## PA 32:1

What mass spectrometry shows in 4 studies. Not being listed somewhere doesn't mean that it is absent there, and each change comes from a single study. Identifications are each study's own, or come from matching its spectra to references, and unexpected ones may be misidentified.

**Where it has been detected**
- brain organoids (Homo sapiens) — 1 study
- heart (Mus musculus) — 1 study
- brown adipose tissue (Mus musculus) — 1 study
- cultured cells (Saccharomyces cerevisiae) — 1 study